== Pyrophosphate ==

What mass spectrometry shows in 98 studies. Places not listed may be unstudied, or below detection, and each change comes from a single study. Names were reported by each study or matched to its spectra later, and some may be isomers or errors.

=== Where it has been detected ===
liver (Mus musculus) — 8 studies
heart (Mus musculus) — 3 studies
kidney (Mus musculus) — 3 studies
cultured cells (Staphylococcus aureus) — 3 studies
cultured cells (Escherichia coli) — 2 studies
brain (Mus musculus) — 2 studies
tumor-associated macrophages (Mus musculus) — 2 studies
longissimus dorsi muscle (Ovis aries) — 2 studies
liver (Rattus norvegicus) — 2 studies
immature Sertoli cells (Sus scrofa) — 2 studies
skin (Ahaetulla prasina) — 1 study
seed (Arabidopsis thaliana) — 1 study
midgut (Bombyx mori) — 1 study
lung (Bos grunniens) — 1 study
liver (Bos grunniens) — 1 study
jejunum (Bos grunniens) — 1 study
jejunum (Bos grunniens with Escherichia coli) — 1 study
jejunum (Bos grunniens with Escherichia coli with Pediococcus pentosaceus) — 1 study
jejunal contents (Bos taurus) — 1 study
mammary gland (Bos taurus) — 1 study
visceral mass (Corbicula fluminea) — 1 study
CHO cells (Cricetulus griseus) — 1 study
intestinal contents (Cyprinus carpio) — 1 study
larva (Danio rerio) — 1 study
larva (Danio rerio with Streptococcus pneumoniae) — 1 study
root (Fragaria x ananassa) — 1 study
mycelium (Fusarium oxysporum) — 1 study
mycelium (Glomerella cingulata) — 1 study
cultured cells (Hannaella zeae) — 1 study
Ect1/E6E7 cells (Homo sapiens) — 1 study
liver (Homo sapiens) — 1 study
T47D cells (Homo sapiens) — 1 study
HK-2 cells (Homo sapiens) — 1 study
HEK293 cells (Homo sapiens) — 1 study
left atrial appendage (Homo sapiens) — 1 study
SK-OV-3 cells (Homo sapiens) — 1 study
kidney (Homo sapiens) — 1 study
biliary organoids (Homo sapiens) — 1 study
Hep3B cells (Homo sapiens) — 1 study
podocytes (Homo sapiens) — 1 study
A2780/DDP cells (Homo sapiens) — 1 study
blood plasma (Homo sapiens) — 1 study
saliva (Homo sapiens) — 1 study
Jurkat cells (Homo sapiens) — 1 study
SCC13 cells (Homo sapiens) — 1 study
ascending aorta (Homo sapiens) — 1 study
blood serum (Homo sapiens) — 1 study
cultured cells (Klebsiella pneumoniae) — 1 study
colon (Macaca fascicularis) — 1 study
cultured cells (Microcystis aeruginosa) — 1 study
cerebral cortex (Mus musculus) — 1 study
blood plasma (Mus musculus) — 1 study
feces (Mus musculus) — 1 study
testis (Mus musculus) — 1 study
bone marrow-derived dendritic cells (Mus musculus) — 1 study
heart left ventricle (Mus musculus) — 1 study
RAW264.7 cells (Mus musculus) — 1 study
BV-2 cells (Mus musculus) — 1 study
hippocampus (Mus musculus) — 1 study
colon (Mus musculus) — 1 study
MC3T3-E1 cells (Mus musculus) — 1 study
embryonic fibroblasts (Mus musculus) — 1 study
induced renal tubular epithelial cells (Mus musculus) — 1 study
mIMCD-3 cells (Mus musculus) — 1 study
bone marrow-derived macrophages (Mus musculus) — 1 study
rumen fluid (Ovis aries) — 1 study
rumen contents (Ovis aries) — 1 study
hemolymph (Plagiodera versicolora) — 1 study
cultured cells (Proteus mirabilis) — 1 study
colon (Rattus norvegicus) — 1 study
esophagus (Rattus norvegicus) — 1 study
kidney (Rattus norvegicus) — 1 study
NRK-49F cells (Rattus norvegicus) — 1 study
jejunum (Sus scrofa) — 1 study
sausage (Sus scrofa) — 1 study
ileum (Sus scrofa) — 1 study
jejunal contents (Sus scrofa) — 1 study
IPEC-J2 cells (Sus scrofa) — 1 study
IPEC-J2 cells (Sus scrofa with Porcine epidemic diarrhea virus) — 1 study
IPEC-J2 cells (Sus scrofa with Rotavirus A) — 1 study
IPEC-J2 cells (Sus scrofa with Rotavirus A with Porcine epidemic diarrhea virus) — 1 study
larva (Thitarodes xiaojinensis) — 1 study
larva (Thitarodes xiaojinensis with Ophiocordyceps sinensis) — 1 study
feces (Trachemys scripta elegans) — 1 study
cultured cells (Yarrowia lipolytica) — 1 study

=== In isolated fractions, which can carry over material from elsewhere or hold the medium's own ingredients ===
duodenum, mucus (Camelus bactrianus) — 1 study
jejunum, mucus (Camelus bactrianus) — 1 study
ileum, mucus (Camelus bactrianus) — 1 study
cultured cells, outer membrane vesicles (Escherichia coli) — 1 study
culture medium (Escherichia coli) — 1 study
cell lysate, cell extract (Escherichia coli) — 1 study
cultured cells, outer membrane vesicles (Lactococcus lactis) — 1 study
cultured cells, extracellular vesicles (Shewanella oneidensis) — 1 study

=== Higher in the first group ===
polar metabolite extracts of mouse RAW 264.7 macrophage cells; LPS (100 ng/ml, 24 h) vs untreated: quantified only in LPS (n=3)

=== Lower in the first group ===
brain of ICR mice; Coxsackievirus A6 infection (3 dpi) vs uninfected: 2.1-fold (n=6)
left ventricular myocardium of male C57BL/6J mice; myocardial ischemia-reperfusion (infarct border zone) vs sham: 3.3-fold (n=8)
surgically resected human kidney tissue from clear cell renal cell carcinoma patients; ccRCC tumour vs adjacent normal kidney: 1.9-fold (n=11)
rumen fluid of male Hu lambs; L. salivarius KS1018 1.5 × 10^9 CFU/day (56 days) vs no probiotic: 7.7-fold (n=7)
preservative-free low-temperature pork sausage in natural porcine casing; storage at 20 °C for 4 days vs day 0: 3.5-fold (n=6)
preservative-free low-temperature pork sausage in natural porcine casing; storage at 20 °C for 6 days vs day 0: 3.8-fold (n=6)
preservative-free low-temperature pork sausage in natural porcine casing; storage at 20 °C for 8 days vs day 0: 3.4-fold (n=6)
preservative-free low-temperature pork sausage in natural porcine casing; storage at 20 °C for 10 days vs day 0: 3.2-fold (n=6)
preservative-free low-temperature pork sausage in natural porcine casing; storage at 20 °C for 12 days vs day 0: 3-fold (n=6)